**Dehydroascorbic acid**

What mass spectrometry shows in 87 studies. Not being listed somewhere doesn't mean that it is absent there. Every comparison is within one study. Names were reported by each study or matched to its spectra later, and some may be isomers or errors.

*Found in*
- liver (Mus musculus) [9 studies]
- brain (Mus musculus) [4 studies]
- leaf (Arabidopsis thaliana) [3 studies]
- urine (Homo sapiens) [3 studies]
- shoot (Arabidopsis thaliana) [2 studies]
- breast milk (Homo sapiens) [2 studies]
- shoot (Lotus japonicus) [2 studies]
- cerebral cortex (Mus musculus) [2 studies]
- kidney (Mus musculus) [2 studies]
- gastrocnemius muscle (Mus musculus) [2 studies]
- quadriceps muscle (Mus musculus) [2 studies]
- leaf (Vitis vinifera) [2 studies]
- leaf (Amaranthus caudatus) [1 study]
- leaf (Amaranthus cruentus) [1 study]
- leaf (Amaranthus hypochondriacus) [1 study]
- leaf (Arabidopsis lyrata) [1 study]
- leaf (Arabidopsis thaliana with Botrytis cinerea) [1 study]
- leaf (Arabidopsis thaliana with Pseudomonas syringae) [1 study]
- root (Arabidopsis thaliana) [1 study]
- cell suspension culture (Arabidopsis thaliana) [1 study]
- leaf (Avena sativa) [1 study]
- taproot (Beta vulgaris) [1 study]
- milk (Bos grunniens) [1 study]
- milk (Bos taurus) [1 study]
- mesophyll cells (Brassica napus) [1 study]
- guard cells (Brassica napus) [1 study]
- leaf (Camellia sinensis) [1 study]
- milk (Camelus bactrianus) [1 study]
- inflorescence (Cannabis sativa) [1 study]
- milk (Capra hircus) [1 study]
- cultured cells (Chlorella) [1 study]
- pistil (Clematis) [1 study]
- needle (Cryptomeria fortunei) [1 study]
- head (Drosophila melanogaster) [1 study]
- milk (Equus caballus) [1 study]
- root (Fragaria x ananassa) [1 study]
- leaf (Ginkgo biloba) [1 study]
- colostrum (Homo sapiens) [1 study]
- vitreous humor (Homo sapiens) [1 study]
- bronchial epithelial lining fluid (Homo sapiens) [1 study]
- patient-derived xenograft tumor (Homo sapiens with Mus musculus) [1 study]
- breast tumor (Homo sapiens) [1 study]
- SCC13 cells (Homo sapiens) [1 study]
- milk (Homo sapiens) [1 study]
- glioblastoma xenograft (Homo sapiens with Mus musculus) [1 study]
- ascending aorta (Homo sapiens) [1 study]
- pancreas (Homo sapiens) [1 study]
- leaf (Hordeum vulgare) [1 study]
- shoot (Lotus burttii) [1 study]
- shoot (Lotus corniculatus) [1 study]
- shoot (Lotus creticus) [1 study]
- shoot (Lotus filicaulis) [1 study]
- shoot (Lotus tenuis) [1 study]
- shoot (Lotus uliginosus) [1 study]
- seed (Medicago truncatula) [1 study]
- jejunum (Mus musculus) [1 study]
- lung (Mus musculus) [1 study]
- small intestinal content (Mus musculus) [1 study]
- feces (Mus musculus) [1 study]
- skeletal muscle (Mus musculus) [1 study]
- visceral white adipose tissue (Mus musculus) [1 study]
- prostate (Mus musculus) [1 study]
- placenta (Mus musculus) [1 study]
- blood serum (Mus musculus) [1 study]
- fetal serum (Mus musculus) [1 study]
- striatum (Mus musculus) [1 study]
- heart (Mus musculus) [1 study]
- leaf (Nicotiana benthamiana) [1 study]
- leaf (Nicotiana tabacum with Enterobacter hormaechei) [1 study]
- leaf (Nicotiana tabacum) [1 study]
- seed (Oryza sativa) [1 study]
- milk (Ovis aries) [1 study]
- fibrous root (Panax notoginseng) [1 study]
- rhizome (Paris fargesii) [1 study]
- rhizome (Paris forrestii) [1 study]
- rhizome (Paris polyphylla var. yunnanensis) [1 study]
- phloem (Populus tremula) [1 study]
- cambium (Populus tremula) [1 study]
- expanding xylem (Populus tremula) [1 study]
- mature xylem (Populus tremula) [1 study]
- root (Populus tremula × Populus tremuloides) [1 study]
- esophagus (Rattus norvegicus) [1 study]
- kidney (Rattus norvegicus) [1 study]
- liver (Rattus norvegicus) [1 study]
- leaf (Solanum tuberosum) [1 study]
- whole plant (Spirodela polyrhiza) [1 study]
- heart (Sus scrofa) [1 study]
- milk (Sus scrofa) [1 study]
- leaf (Zea mays) [1 study]
- fermented vegetable (microbial community with Brassica napus with Allium chrysanthum) [1 study]

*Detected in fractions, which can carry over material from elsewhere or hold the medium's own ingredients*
- cell suspension culture, soluble fraction (Arabidopsis thaliana) [1 study]
- leaf, apoplast (Hordeum vulgare) [1 study]
- leaf, apoplast (Hordeum vulgare with Xanthomonas translucens) [1 study]

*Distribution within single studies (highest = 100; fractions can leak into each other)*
- Populus tremula: expanding xylem 100, cambium 18, mature xylem 16, phloem 14

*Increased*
- postnatal day 56 vs postnatal day 21, vehicle-treated — mid-brain segment including basal ganglia of C57BL/6 mice — 1.6× (n=6)
- fermentation day 5 vs day 0 — Huang Suan fermented vegetable made from young rapeseed pods and Allium chrysanthum — 22× (n=3)
- fermentation day 10 vs day 0 — Huang Suan fermented vegetable made from young rapeseed pods and Allium chrysanthum — 17× (n=3)
- fermentation day 15 vs day 0 — Huang Suan fermented vegetable made from young rapeseed pods and Allium chrysanthum — 20× (n=3)
- fermentation day 20 vs day 0 — Huang Suan fermented vegetable made from young rapeseed pods and Allium chrysanthum — 21× (n=3)
- redeye mutant vs iso31 control — heads of mixed-sex adult Drosophila melanogaster on the iso31 background — 1.7× (n=5)
- ERRα knockout vs wild type — hearts of 15-week-old male FVB mice — 1.6× (n=8)
- cultivar Hopi Red Dye vs Golden Giant — leaves of 2-month-old greenhouse-grown Amaranthus cruentus plants — 1.7× (n=3)
- high-fat diet vs control diet — liver of mice — 1.7× (n=3)
- early-stage lung adenocarcinoma tumour vs paired normal adjacent tissue — resected lung tissue from patients with early-stage lung adenocarcinoma — 7.2× (n=65)
- winter vs summer — needles of mature Cryptomeria fortunei trees — 2.7× (n=3)
- NaCl up to 150 mM vs no added salt — shoots of Lotus burttii B303 plants — 2.5× (n=6)
- NaCl up to 150 mM vs no added salt — shoots of Lotus filicaulis plants — 4.4× (n=6)
- gradual NaCl stress up to 150 mM vs control — shoots of Lotus filicaulis plants — 3.9× (n=6)
- gradual NaCl stress up to 150 mM vs control — shoots of Lotus japonicus MG-20 plants — 1.7× (n=6)
- gradual NaCl up to 150 mM vs no added salt — shoots of Lotus filicaulis plants — 1.6× (n=6)
- gradual NaCl up to 150 mM vs no added salt — shoots of Lotus japonicus MG-20 plants — 2× (n=6)
- gradual acclimation to 100 mM NaCl vs no salt — shoots of 28-day-old soil-grown Lotus japonicus Gifu plants — 1.6× (n=7)
- gradual acclimation to 150 mM NaCl vs no salt — shoots of 28-day-old soil-grown Lotus japonicus Gifu plants — 1.7× (n=7)
- 25 mM NaCl from germination vs no salt — shoots of 28-day-old soil-grown Lotus japonicus Gifu plants — 1.5× (n=6)
- 50 mM NaCl from day 8 vs no salt — shoots of soil-grown Lotus japonicus Gifu plants at 28 days — 1.5× (n=6)
- 25 mM NaCl from germination vs no salt — shoots of soil-grown Lotus japonicus Gifu plants at 28 days — 1.5× (n=5)

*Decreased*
- salinity 60 PSU vs 35 PSU (27 h osmotic stress vs control) — cells of the diatom Skeletonema costatum RCC75 from batch cultures — 3× (n=4)
- bacteria plus yeast colonization vs germ-free, at 9 weeks — feces of gnotobiotic C57BL/6J mice — 1.7× (n=4)
- ino80 mutant vs wild type, 0 h after inoculation — leaves of 5-6-week-old Arabidopsis thaliana plants — 2.3× (n=6)
- ino80 mutant vs wild type, 6 h after Botrytis cinerea inoculation — leaves of 5-6-week-old Arabidopsis thaliana plants — 1.6× (n=6)
- ino80 mutant vs wild type, 12 h after Botrytis cinerea inoculation — leaves of 5-6-week-old Arabidopsis thaliana plants — 2× (n=6)
- P. syringae infection 12 h vs 0 h, Col-0 — rosette leaves of four-week-old Arabidopsis thaliana plants — 1.8× (n=6)
- 10 mM NaCl vs no salt — rosette leaves of soil-grown Arabidopsis thaliana Col-0 plants — 1.9× (n=6)
- esca chlorotic leaves vs healthy vines — leaves of field-grown Vitis vinifera 'Malvasia Fina' vines — 2.1× (n=6)
- esca scorched leaves vs healthy vines — leaves of field-grown Vitis vinifera 'Malvasia Fina' vines — 2.1× (n=6)
- immunostaining plus FACS sorting vs directly pelleted — thioglycollate-elicited peritoneal macrophages of 12-week-old C57BL/6 mice — 1.7× (n=5)
- Hi-MYC vs wild type, both on control diet — dorsolateral prostate lobes of 24-week-old FVB mice — 2× (n=6)
- Hi-MYC vs wild type, both on high-fat diet — dorsolateral prostate lobes of 24-week-old FVB mice — 1.5× (n=6)
- 42 vs 28 days after flowering, cultivar Qingfengai — developing grains of field-grown rice (Oryza sativa) — 1.6× (n=4)
- 14 vs 7 days after flowering, cultivar 9311 — developing grains of field-grown rice (Oryza sativa) — 17× (n=4)
- 120 d storage at 5 °C vs at harvest — taproots of greenhouse-grown sugarbeet (Beta vulgaris) plants — 1.5× (n=6)
- 120 d storage at 12 °C vs at harvest — taproots of greenhouse-grown sugarbeet (Beta vulgaris) plants — 1.8× (n=6)
- ultra-processed diet vs unprocessed diet (2 weeks each, crossover) — urine (spot and 24-h) of adults in an inpatient feeding trial — 2.7× (n=20)

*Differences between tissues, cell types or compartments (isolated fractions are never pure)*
- expanding xylem vs cambium — tangential cryosections of the stem wood-forming zone of mature Populus tremula trees — 4.3× higher (n=5)
- mature xylem vs expanding xylem — tangential cryosections of the stem wood-forming zone of mature Populus tremula trees — 4.7× lower (n=5)